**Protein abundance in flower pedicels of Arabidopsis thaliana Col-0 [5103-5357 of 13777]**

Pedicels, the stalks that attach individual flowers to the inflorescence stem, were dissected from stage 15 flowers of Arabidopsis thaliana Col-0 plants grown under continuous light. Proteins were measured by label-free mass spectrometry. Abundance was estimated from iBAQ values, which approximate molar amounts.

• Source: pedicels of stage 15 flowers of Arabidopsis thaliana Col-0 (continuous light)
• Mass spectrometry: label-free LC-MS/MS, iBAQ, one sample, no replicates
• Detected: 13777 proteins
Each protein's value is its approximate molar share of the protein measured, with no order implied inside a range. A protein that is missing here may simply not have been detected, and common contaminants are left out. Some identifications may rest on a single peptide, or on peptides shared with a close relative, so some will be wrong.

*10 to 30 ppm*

| symbol | protein id | protein name |
| --- | --- | --- |
| ABCB26 | Q8RY46 | ABC transporter B family member 26, chloroplastic |
| ABCB27 | Q0WML0 | ABC transporter B family member 27 |
| ACX1.2 | Q9ZQP2 | Putative peroxisomal acyl-coenzyme A oxidase 1.2 |
| AHL | Q38945 | 3',5'-bisphosphate nucleotidase AHL |
| AHL14 | A1L4X7 | AT-hook motif nuclear-localized protein 14 |
| AHP3 | Q9SAZ5 | Histidine-containing phosphotransfer protein 3 |
| AIG2LD | A8MRP2 | AIG2-like protein D |
| AL6 | Q8S8M9 | PHD finger protein ALFIN-LIKE 6 |
| ARAD1 | Q6DBG8 | Probable arabinosyltransferase ARAD1 |
| ARD4 | Q8H185 | Acireductone dioxygenase 4 |
| ARL2 | Q9ZPX1 | ADP-ribosylation factor-like protein 2 |
| At1g14910 | P94017 | Putative clathrin assembly protein At1g14910 |
| At1g15370 | AT1G15370 | Coatomer subunit zeta |
| At1g17350 | Q9LQI7 | Probable complex I intermediate-associated protein 30 |
| At1g18700 | AT1G18700 | DNAJ heat shock N-terminal domain-containing protein |
| At1g21090 | AT1G21090 | (thale cress) hypothetical protein |
| At1g23600 | AT1G23600 | Expressed protein |
| At1g24240 | AT1G24240 | At1g24240/F3I6_17 |
| At1g28140 | AT1G28140 | F3H9.20 protein |
| At1g28540 | AT1G28540 | (thale cress) hypothetical protein |
| AT1G34350 | AT1G34350 |  |
| AT1G42470 | AT1G42470 |  |
| At1g43860 | AT1G43860 | At1g43860 |
| At1g47820 | AT1G47820 | (thale cress) hypothetical protein |
| At1g48200 | AT1G48200 | At1g48200 |
| At1g52270 | AT1G52270 | Uncharacterized protein F19K6.11 |
| At1g53400 | AT1G53400 | AT1G53400 protein |
| At1g56660 | AT1G56660 | Uncharacterized protein |
| At1g63830 | AT1G63830 | PLAC8 family protein |
| At1g65220 | AT1G65220 | W2 domain-containing protein |
| At1g71750 | AT1G71750 | Hypoxanthine phosphoribosyltransferase |
| At1g71790 | Q9M9G7 | F-actin-capping protein subunit beta |
| At1g71810 | Q94BU1 | Uncharacterized aarF domain-containing protein kinase At1g71810, chloroplastic |
| At1g72340 | AT1G72340 | Translation initiation factor eIF2B subunit alpha |
| At1g72410 | AT1G72410 | COP1-interacting protein-like protein |
| At1g73650 | AT1G73650 | Steroid 5-alpha reductase C-terminal domain-containing protein |
| At1g74530 | AT1G74530 | At1g74530 |
| At1g77330 | Q0WPW4 | 1-aminocyclopropane-1-carboxylate oxidase 5 |
| At1g77480 | AT1G77480 | Aspartic proteinase Asp1 |
| At1g77550 | AT1G77550 | At1g77550 |
| At1g78210 | AT1G78210 | Uncharacterized protein At1g78210 |
| At1g80530 | AT1G80530 | Major facilitator superfamily protein |
| At2g02160 | Q9ZUM0 | Zinc finger CCCH domain-containing protein 17 |
| At2g06010 | AT2G06010 | AT2G06010 protein |
| At2g13440 | AT2G13440 | Glucose-inhibited division family A protein |
| At2g17350 | AT2G17350 | At2g17350 |
| At2g23370 | AT2G23370 | Cyclin delta-3 |
| At2g24330 | Q9ZQ34 | Uncharacterized protein At2g24330 |
| At2g26680 | AT2G26680 | Expressed protein |
| At2g28430 | AT2G28430 | At2g28430/T1B3.5 |
| At2g30170 | O64730 | Probable protein phosphatase 2C 26 |
| At2g30720 | AT2G30720 | Uncharacterized protein At2g30720 |
| At2g33585 | AT2G33585 | Subtilisin-like protease |
| At2g33630 | AT2G33630 | 3-beta hydroxysteroid dehydrogenase/isomerase domain-containing protein |
| At2g36290 | AT2G36290 | Alpha/beta-Hydrolases superfamily protein |
| At3g01560 | AT3G01560 | Proline-rich receptor-like kinase, putative (DUF1421) |
| At3g01660 | AT3G01660 | At3g01660 |
| At3g02420 | AT3G02420 | AT3g02420/F16B3_5 |
| At3g02650 | P0C896 | Small ribosomal subunit protein mS80 (rPPR6) |
| At3g02710 | AT3G02710 | ARM repeat superfamily protein |
| At3g03570 | AT3G03570 | (thale cress) hypothetical protein |
| At3g04500 | AT3G04500 | (thale cress) hypothetical protein |
| At3g07570 | Q0WRW8 | Cytochrome b561 and DOMON domain-containing protein At3g07570 |
| At3g07660 | AT3G07660 | Flocculation protein (DUF1296) |
| At3g08840 | AT3G08840 | D-alanine-D-alanine ligase family |
| At3g09210 | AT3G09210 | (thale cress) hypothetical protein |
| At3g12370 | AT3G12370 | Large ribosomal subunit protein uL10c |
| AT3G12915 | AT3G12915 |  |
| At3g13224 | AT3G13224 | Uncharacterized protein At3g13224 |
| At3g15180 | AT3G15180 | ARM repeat superfamily protein |
| At3g15450 | AT3G15450 | Aluminum induced protein with YGL and LRDR motifs |
| At3g16200 | AT3G16200 | DNA-directed RNA polymerase subunit beta |
| At3g18270 | AT3G18270 | Dipeptide epimerase |
| At3g19320 | AT3G19320 | Leucine-rich repeat (LRR) family protein |
| At3g19950 | Q8LPN7 | E3 ubiquitin-protein ligase RING1-like |
| At3g21600 | AT3G21600 | Senescence/dehydration-associated protein-like protein |
| At3g25680 | AT3G25680 | SLH domain protein |
| At3g33530 | AT3G33530 | Transducin family protein / WD-40 repeat family protein |
| At3g45740 | AT3G45740 | Hydrolase family protein / HAD-superfamily protein |
| At3g52470 | AT3G52470 | (thale cress) hypothetical protein |
| AT3G54200 | AT3G54200 |  |
| At3g54290 | AT3G54290 | At3g54290 |
| At3g56120 | Q93YU6 | tRNA (guanine(37)-N(1))-methyltransferase 1 |
| At3g57320 | AT3G57320 | Threonine-tRNA ligase 2 |
| AT3G58110 | AT3G58110 |  |
| At3g61490 | AT3G61490 | Pectin lyase-like superfamily protein |
| At4g01870 | AT4G01870 | TolB protein-like protein |
| At4g02715 | AT4G02715 | AT4G02715 protein |
| At4g11060 | Q84J78 | Single-stranded DNA-binding protein, mitochondrial |
| At4g13730 | AT4G13730 | Ypt/Rab-GAP domain of gyp1p superfamily protein |
| At4g18070 | AT4G18070 | AT4G18070 protein |
| At4g21570 | AT4G21570 | Organic solute transporter ostalpha protein (DUF300) |
| At4g24730 | Q9SB68 | Manganese-dependent ADP-ribose/CDP-alcohol diphosphatase |
| At4g28450 | AT4G28450 | DDB1- and CUL4-associated factor 13 |
| At4g33540 | AT4G33540 | Metallo-beta-lactamase family protein |
| At4g35905 | AT4G35905 | Protein preY, mitochondrial |
| At4g37820 | AT4G37820 | Transmembrane protein |
| At4g39820 | AT4G39820 | Uncharacterized protein At4g39820 |
| At5g01710 | AT5G01710 | Methyltransferase |
| At5g05200 | Q9ASX5 | Uncharacterized aarF domain-containing protein kinase At5g05200, chloroplastic |
| At5g09310 | Q9FY84 | Probable gamma-secretase subunit PEN-2 |
| At5g09390 | AT5G09390 | OCRE domain-containing protein |
| At5g09880 | AT5G09880 | Splicing factor-like protein |
| AT5G10200 | AT5G10200 |  |
| At5g11280 | AT5G11280 | (thale cress) hypothetical protein |
| At5g11600 | AT5G11600 | Uncharacterized protein At5g11600 |
| At5g14680 | AT5G14680 | Adenine nucleotide alpha hydrolases-like superfamily protein |
| At5g15780 | AT5G15780 | Proline-rich protein |
| At5g18500 | Q8LEB6 | Probable receptor-like protein kinase At5g18500 |
| AT5G18790 | AT5G18790 |  |
| At5g22200 | AT5G22200 | Late embryogenesis abundant (LEA) hydroxyproline-rich glycoprotein family |
| At5g23390 | AT5G23390 | AT5g23390/T32G24_2 |
| At5g24760 | Q8LEB2 | Alcohol dehydrogenase-like 6 |
| At5g24810 | AT5G24810 | ABC1 family protein |
| At5g28830 | AT5G28830 | Calcium-binding EF hand family protein |
| At5g39080 | AT5G39080 | Uncharacterized protein |
| AT5G39600 | AT5G39600 |  |
| At5g40450 | AT5G40450 | Uncharacterized protein At5g40450 |
| AT5G42000 | AT5G42000 |  |
| At5g48660 | AT5G48660 | Endoplasmic reticulum transmembrane protein |
| At5g49900 | AT5G49900 | Non-lysosomal glucosylceramidase |
| At5g51180 | AT5G51180 | DUF676 domain-containing protein |
| At5g51880 | AT5G51880 | Fe2OG dioxygenase domain-containing protein |
| At5g52410 | AT5G52410 | Oxidoreductase/transition metal ion-binding protein |
| At5g53330 | AT5G53330 | (thale cress) hypothetical protein |
| At5g55670 | AT5G55670 | (thale cress) hypothetical protein |
| At5g64160 | AT5G64160 | (thale cress) hypothetical protein |
| AT5G64910 | AT5G64910 |  |
| At5g67290 | AT5G67290 | Uncharacterized protein At5g67290 |
| AXL1 | Q9ZV69 | NEDD8-activating enzyme E1 regulatory subunit AXL |
| BPG2 | Q8W4I6 | GTP-binding protein BRASSINAZOLE INSENSITIVE PALE GREEN 2, chloroplastic |
| BSK8 | Q9FHD7 | Serine/threonine-protein kinase BSK8 |
| CAMTA3 | Q8GSA7 | Calmodulin-binding transcription activator 3 |
| CCR4-4 | A8MS41 | Carbon catabolite repressor protein 4 homolog 4 |
| CID7 | O64843 | Polyadenylate-binding protein-interacting protein 7 |
| COBL7 | Q8GZ17 | COBRA-like protein 7 |
| CPK29 | Q8RWL2 | Calcium-dependent protein kinase 29 |
| CRP1 | Q8L844 | Pentatricopeptide repeat-containing protein At5g42310, chloroplastic |
| CRWN3 | Q9CA42 | Protein CROWDED NUCLEI 3 |
| CSY3 | Q9SJH7 | Citrate synthase 3, peroxisomal |
| CYP23 | Q8LDR3 | Peptidyl-prolyl cis-trans isomerase CYP23 |
| CYP57 | Q6Q152 | Peptidyl-prolyl cis-trans isomerase CYP57 |
| CYP76C1 | O64636 | Cytochrome P450 76C1 |
| CYP86A4 | Q9LMM1 | Cytochrome P450 86A4 |
| DELTA-ADR | Q9C744 | AP-3 complex subunit delta |
| ECA4 | Q9XES1 | Calcium-transporting ATPase 4, endoplasmic reticulum-type |
| ENDO3 | Q8LDW6 | Endonuclease 3 |
| ETL1 | Q9ZUL5 | Protein CHROMATIN REMODELING 19 |
| EXA1 | Q9FMM3 | Protein ESSENTIAL FOR POTEXVIRUS ACCUMULATION 1 |
| EXPB1 | Q9SKU2 | Expansin-B1 |
| FAD3 | P48623 | Acyl-lipid omega-3 desaturase (cytochrome b5), endoplasmic reticulum |
| FPP4 | Q0WSY2 | Filament-like plant protein 4 |
| FTIP3 | Q9M2R0 | FT-interacting protein 3 |
| FTSH9 | Q9FIM2 | ATP-dependent zinc metalloprotease FTSH 9, chloroplastic |
| FY | Q6NLV4 | Flowering time control protein FY |
| GGT1 | Q8VYW6 | Glutathione hydrolase 1 |
| GLO3 | Q24JJ8 | Peroxisomal (S)-2-hydroxyacid oxidase GLO3 |
| GN | Q42510 | ARF guanine-nucleotide exchange factor GNOM |
| GSTT3 | Q9FHE1 | Glutathione S-transferase T3 |
| GTE4 | Q9LNC4 | Transcription factor GTE4 |
| HCC1 | Q8VYP0 | Protein SCO1 homolog 1, mitochondrial |
| HISN5B | O23346 | Imidazoleglycerol-phosphate dehydratase 2, chloroplastic |
| HSFB2B | Q9T0D3 | Heat stress transcription factor B-2b |
| HSP90-1 | P27323 | Heat shock protein 90-1 |
| IAR1 | Q9M647 | IAA-alanine resistance protein 1 |
| INT1 | Q8VZR6 | Inositol transporter 1 |
| IPK2a | Q9LY23 | Inositol polyphosphate multikinase alpha |
| KAKU4 | Q949W6 | Protein KAKU4 |
| KCS11 | O48780 | 3-ketoacyl-CoA synthase 11 |
| KPHMT1 | O82357 | 3-methyl-2-oxobutanoate hydroxymethyltransferase 1, mitochondrial |
| KTI12 | Q9LMH0 | Protein KTI12 homolog |
| LAC12 | Q9FLB5 | Laccase-12 |
| LAX3 | Q9CA25 | Auxin transporter-like protein 3 |
| LCAT1 | Q9FZI8 | Lecithin-cholesterol acyltransferase-like 1 |
| LCD | Q9M1R1 | L-cysteine desulfhydrase |
| LKR/SDH | Q9SMZ4 | Alpha-aminoadipic semialdehyde synthase |
| LOX3 | Q9LNR3 | Lipoxygenase 3, chloroplastic |
| LPEAT1 | Q8L7R3 | Lysophospholipid acyltransferase LPEAT1 |
| LTPG12 | Q9ZVC7 | Non-specific lipid transfer protein GPI-anchored 12 |
| MAN7 | Q9FJZ3 | Mannan endo-1,4-beta-mannosidase 7 |
| MAPR4 | Q2HIW2 | Membrane-associated progesterone-binding protein 4 |
| MDC12.19 | Q6GKV1 | Protein GET4 |
| MED4 | Q9LZ00 | Mediator of RNA polymerase II transcription subunit 4 |
| MES18 | Q9LVL9 | Methylesterase 18 |
| MINE1 | Q9C4Z7 | Cell division topological specificity factor homolog, chloroplastic |
| MOB1A | Q9FHI1 | MOB kinase activator-like 1A |
| MPK7 | Q39027 | Mitogen-activated protein kinase 7 |
| MSI3 | O22469 | WD-40 repeat-containing protein MSI3 |
| MSSP1 | Q96290 | Monosaccharide-sensing protein 1 |
| NAA20 | Q8LGI8 | N-terminal acetyltransferase B complex catalytic subunit NAA20 |
| NAA25 | F4KEY9 | N-terminal acetyltransferase B complex auxiliary subunit NAA25 |
| NAR1 | Q94CL6 | Protein NAR1 |
| NF-YB11 | Q9ZQH2 | DNA polymerase II subunit B4 |
| NIA2 | P11035 | Nitrate reductase [NADH] 2 |
| NPSN12 | Q9LNH6 | Novel plant SNARE 12 |
| NSH3 | Q8RY23 | Nucleoside hydrolase 3 |
| NSRA | A1A6K6 | Nuclear speckle RNA-binding protein A |
| NUDT15 | Q8GYB1 | Nudix hydrolase 15, mitochondrial |
| OEP61 | B7ZWR6 | Outer envelope protein 61 |
| OTU1 | Q8LG98 | OVARIAN TUMOR DOMAIN-containing deubiquitinating enzyme 1 |
| PA200 | F4JC97 | Proteasome activator subunit 4 |
| PAE10 | Q66GM8 | Pectin acetylesterase 10 |
| PAO2 | Q9SKX5 | Polyamine oxidase 2 |
| PER41 | O23609 | Peroxidase 41 |
| PER47 | Q9SZB9 | Peroxidase 47 |
| PEX19-1 | Q9SRQ3 | Peroxisome biogenesis protein 19-1 |
| PIP2-8 | Q9ZVX8 | Probable aquaporin PIP2-8 |
| PLDGAMMA1 | Q9T053 | Phospholipase D gamma 1 |
| POSF21 | Q04088 | Probable transcription factor PosF21 |
| PP2A3 | Q07100 | Serine/threonine-protein phosphatase PP2A-3 catalytic subunit |
| PTI13 | B9DFG5 | PTI1-like tyrosine-protein kinase 3 |
| PUB4 | O22193 | U-box domain-containing protein 4 |
| PUR3 | P52422 | Phosphoribosylglycinamide formyltransferase, chloroplastic |
| PXC3 | O22938 | Leucine-rich repeat receptor-like tyrosine-protein kinase PXC3 |
| QCT | Q84WV9 | Glutaminyl-peptide cyclotransferase |
| RFC2 | Q9CAM7 | Replication factor C subunit 2 |
| RFC4 | Q93ZX1 | Replication factor C subunit 4 |
| RFC5 | Q9CAQ8 | Replication factor C subunit 5 |
| RH12 | Q9M2E0 | DEAD-box ATP-dependent RNA helicase 12 |
| RH40 | Q9SQV1 | DEAD-box ATP-dependent RNA helicase 40 |
| RPA2B | Q8LFJ8 | Replication protein A 32 kDa subunit B |
| RPS4D | Q8VYK6 | Small ribosomal subunit protein eS4x |
| RPS7 | P92557 | Small ribosomal subunit protein uS7m |
| RRP4 | Q9ZVT7 | Exosome complex component RRP4 homolog |
| RRP45B | Q9M209 | Exosome complex component RRP45B |
| RSZ22A | Q9SJA6 | Serine/arginine-rich splicing factor RSZ22A |
| SCPL27 | Q9SFB5 | Serine carboxypeptidase-like 27 |
| SCPL45 | Q93Y09 | Serine carboxypeptidase-like 45 |
| SEU | Q8W234 | Transcriptional corepressor SEUSS |
| SLP2 | Q944L7 | Shewanella-like protein phosphatase 2 |
| SMU2 | O48713 | Suppressor of mec-8 and unc-52 protein homolog 2 |
| SPH3 | Q9FMQ4 | S-protein homolog 3 |
| SRK2D | Q39192 | Serine/threonine-protein kinase SRK2D |
| STA1 | Q9ZT71 | Protein STABILIZED1 |
| SWEET17 | Q84WN3 | Bidirectional sugar transporter SWEET17 |
| SWI3A | Q8W475 | SWI/SNF complex subunit SWI3A |
| SYNC3 | Q9SSK1 | Asparagine--tRNA ligase, cytoplasmic 3 |
| SYP43 | Q9SUJ1 | Syntaxin-43 |
| TAP46 | Q8LDQ4 | PP2A regulatory subunit TAP46 |
| TBL24 | Q8H1R3 | Protein trichome birefringence-like 24 |
| TCP22 | Q9C7G4 | Transcription factor TCP22 |
| TFIIS | Q9ZVH8 | Transcription elongation factor TFIIS |
| THA1 | Q8RXU4 | Low-specificity L-threonine aldolase 1 |
| TIC | Q94KE2 | Protein TIME FOR COFFEE |
| TOM20-4 | P82805 | Mitochondrial import receptor subunit TOM20-4 |
| TPS5 | O23617 | Alpha,alpha-trehalose-phosphate synthase [UDP-forming] 5 |
| TPS6 | Q94AH8 | Alpha,alpha-trehalose-phosphate synthase [UDP-forming] 6 |
| TUBA6 | P29511 | Tubulin alpha-6 chain |
| UGT71C5 | Q9FE68 | UDP-glycosyltransferase 71C5 |
| UGT89B1 | Q9C9B0 | Flavonol 3-O-glucosyltransferase UGT89B1 |
| VPS9A | Q9LT31 | Vacuolar protein sorting-associated protein 9A |
| WAVH2 | Q0WQX9 | Probable E3 ubiquitin-protein ligase WAVH2 |
| WDR55 | O80775 | WD repeat-containing protein 55 |
| WIN2 | Q8RXV3 | Probable protein phosphatase 2C 59 |
| WPP1 | Q9FMH6 | WPP domain-containing protein 1 |